# PE P-32:1

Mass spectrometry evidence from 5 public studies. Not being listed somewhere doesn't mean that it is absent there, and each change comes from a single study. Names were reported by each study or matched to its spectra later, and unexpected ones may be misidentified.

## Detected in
skeletal muscle (Homo sapiens); 1 study
heart left ventricle (Homo sapiens); 1 study
monocyte-derived macrophages (Homo sapiens with Mycobacterium tuberculosis); 1 study
heart (Mus musculus); 1 study
cerebral cortex (Mus musculus); 1 study